== Fecal metabolites in DSS-induced colitis versus healthy mice (positive-ion LC-MS) ==

Mice were given dextran sulfate sodium (DSS) to induce colitis, and their fecal metabolites were compared with those of healthy mice. DSS chemically injures the colonic epithelium and causes inflammation resembling ulcerative colitis, with diarrhoea, rectal bleeding and disturbance of the gut microbiota. Metabolites were profiled by untargeted reverse-phase LC-MS in positive ion mode.

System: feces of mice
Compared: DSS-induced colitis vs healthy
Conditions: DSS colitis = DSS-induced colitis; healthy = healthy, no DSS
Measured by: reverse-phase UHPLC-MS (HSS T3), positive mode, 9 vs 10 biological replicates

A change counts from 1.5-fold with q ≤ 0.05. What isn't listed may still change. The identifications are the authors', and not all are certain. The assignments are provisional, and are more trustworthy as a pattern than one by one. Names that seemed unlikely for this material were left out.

Of 266 compounds compared, 23 were higher and 37 lower in “DSS colitis” than in “healthy”.

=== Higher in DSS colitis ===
Tyramine	150×, 9/9 agree, q=0.0006
DG 18:2_18:3	86×, 9/9 agree, q=0.004
Genistin	36×, 7/9 agree, q=0.006
Asp-Phe	23×, 8/9 agree, q=0.02
DG 16:0_18:3	10×, 9/9 agree, q=0.001
Asp-Glu	8.8×, 8/9 agree, q=0.01
Phe-Lys	8.3×, 8/9 agree, q=0.005
Pro-Trp	7.3×, 7/9 agree, q=0.03
Asp-Tyr	5.7×, 8/9 agree, q=0.004
Phe-Gln	4.8×, 9/9 agree, q=0.008
Lys-Lys	4.5×, 8/9 agree, q=0.02
Asp-Ile	4.4×, 8/9 agree, q=0.001
4-Guanidinobutanoic acid	4.3×, 7/9 agree, q=0.03
Asp-Leu	4.1×, 8/9 agree, q=0.0006
Histidine	3.9×, 7/9 agree, q=0.04
Trp-Ser	3.2×, 9/9 agree, q=0.004
Glu-Leu	2.4×, 9/9 agree, q=0.0009
His-Phe	2.1×, 9/9 agree, q=0.03
Ser-Lys	2×, 7/9 agree, q=0.04
Met-Tyr	2×, 9/9 agree, q=0.05
Phe-Phe	2×, 9/9 agree, q=0.04
Tyr-Ile	1.9×, 8/9 agree, q=0.02
Leu-Lys	1.8×, 8/9 agree, q=0.03

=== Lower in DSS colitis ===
5-Hydroxyindoleacetic acid	18×, 8/9 agree, q=0.001
Enterolactone	18×, 8/9 agree, q=0.001
Tryptamine	14×, 8/9 agree, q=0.008
MG 18:2	11×, 9/9 agree, q=0.0001
N-Acetylmuramic acid	11×, 8/9 agree, q=0.004
Urobilin	10×, 8/9 agree, q=0.009
Oxindole	10×, 7/9 agree, q=0.005
MG 16:0	7.8×, 9/9 agree, q=0.0003
Biotin	6.7×, 8/9 agree, q=0.001
Soyasapogenol A	6.7×, 9/9 agree, q=0.001
Deoxyadenosine	6.3×, 9/9 agree, q=0.001
Cytosine	6×, 8/9 agree, q=0.006
Hypoxanthine	5.8×, 8/9 agree, q=0.002
3-Hydroxy-12-oxocholanoic acid	5×, 8/9 agree, q=0.02
Pseudouridine	4.7×, 8/9 agree, q=0.004
Taurodeoxycholic acid	4.6×, 9/9 agree, q=0.008
Pantothenic acid	4.2×, 9/9 agree, q=0.004
N-Acetylglucosamine	4×, 7/9 agree, q=0.02
Lys-Pro	3.9×, 9/9 agree, q=0.002
Imidazolepropionic acid	3.5×, 8/9 agree, q=0.02
Indole-3-propionic acid	3.4×, 7/9 agree, q=0.05
Uracil	2.9×, 8/9 agree, q=0.006
Ala-Pro	2.9×, 8/9 agree, q=0.01
Arg-Leu	2.8×, 9/9 agree, q=0.001
Deoxycytidine	2.6×, 9/9 agree, q=0.008
Pro-His	2.6×, 9/9 agree, q=0.004
Sphinganine	2.6×, 9/9 agree, q=0.02
Val-Pro	2.3×, 9/9 agree, q=0.02
Arg-Pro	2.3×, 9/9 agree, q=0.02
Arg-Ile	2.1×, 8/9 agree, q=0.04
Thr-Pro	2.1×, 8/9 agree, q=0.02
Ser-Phe	2.1×, 9/9 agree, q=0.01
Arg-Val	2.1×, 9/9 agree, q=0.007
Pro-Ser	2×, 8/9 agree, q=0.04
Gly-Pro	1.9×, 7/9 agree, q=0.05
Ser-Pro	1.8×, 8/9 agree, q=0.05
His-Pro	1.6×, 7/9 agree, q=0.04

Several compounds that gut bacteria produce are lower in colitic feces, among them indole-3-propionic acid, enterolactone, urobilin, imidazolepropionic acid, tryptamine and the cell-wall sugar N-acetylmuramic acid. Many dipeptides and two diacylglycerols are higher. Colitis also alters food intake, transit and bleeding into the gut, so not every difference reflects the microbiota.